# Plasma metabolites of untreated Beagle puppies at six weeks of age (negative-ion LC-MS)

Blood plasma was taken from six-week-old Beagle puppies that received no antibiotics. They served as controls in a study of how early-life antibiotic exposure reshapes gut microbes, host metabolism and vaccine responses. Small molecules were extracted with cold methanol and measured by untargeted reversed-phase liquid chromatography–mass spectrometry in negative ion mode, which favours acids, sulfates and anionic lipids.

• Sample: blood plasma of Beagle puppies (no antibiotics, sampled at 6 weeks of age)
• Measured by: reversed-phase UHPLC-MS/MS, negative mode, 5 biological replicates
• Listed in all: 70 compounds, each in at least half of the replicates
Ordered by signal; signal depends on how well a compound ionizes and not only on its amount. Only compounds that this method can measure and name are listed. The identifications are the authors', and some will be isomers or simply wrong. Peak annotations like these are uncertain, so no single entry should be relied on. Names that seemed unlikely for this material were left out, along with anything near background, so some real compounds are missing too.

• Indoxyl sulfate
• LPC 18:1
• LPC 16:0
• Phenol sulfate
• 12,13-EpOME
• Tryptophan
• 2-Hydroxyisobutyric acid
• LPC 18:2
• LPE 18:2
• Dodecanedioic acid
• LPE 16:0
• PI 18:0_20:4
• Indolelactic acid
• Hexadecanedioic acid
• PE 18:0_20:4
• Phenyllactic acid
• S1P d18:1
• PE 18:0_18:2
• Dihomo-gamma-linolenic acid
• Sebacic acid
• LPE 22:6
• Gluconic acid
• Taurocholic acid
• Hydroxyphenyllactic acid
• FA 20:2
• 2-Hydroxy-3-methylpentanoic acid
• Malic acid
• Uric acid
• Acetylglycine
• Azelaic acid
• FA 22:5
• 4-Hydroxyphenylacetylglycine
• LPI 20:4
• Ala-Pro
• Threonic acid
• 2-Oxobutanoic acid
• p-Cresol sulfate
• Suberic acid
• Taurine
• PE P-18:1/20:4
• Allantoin
• PE P-16:0_20:4
• Hippuric acid
• 9,10-DiHOME
• PE 18:0_22:6
• Cholic acid
• Kynurenic acid
• Tauroursodeoxycholic acid
• Heptadecanoic acid
• Citrulline
• N-Acetylmethionine
• PE P-16:0/22:6
• Myristic acid
• Cer 18:1;O2/24:1
• FA 17:1
• 3-Hydroxymyristic acid
• Asparagine
• PE 16:0_18:1
• 3-Hydroxydodecanoic acid
• Capric acid
• N-Acetylglutamic acid
• Nonanoic acid
• Pentadecanoic acid
• Cer 18:1;O2/18:0
• Hyodeoxycholic acid
• Cer 18:1;O2/20:0
• Biotin
• 5-Hydroxylysine
• N-Acetyltryptophan
• Thymidine

Indoxyl sulfate, phenol sulfate and p-cresol sulfate are host-conjugated products of bacterial breakdown of tryptophan and tyrosine in the gut, so their presence reflects gut microbial activity in these untreated animals. Lysophospholipids such as LPC 18:1 and LPC 16:0 rank near the top, alongside tryptophan and its microbial metabolite indolelactic acid. Several dicarboxylic acids, from suberic to hexadecanedioic acid, are also detected.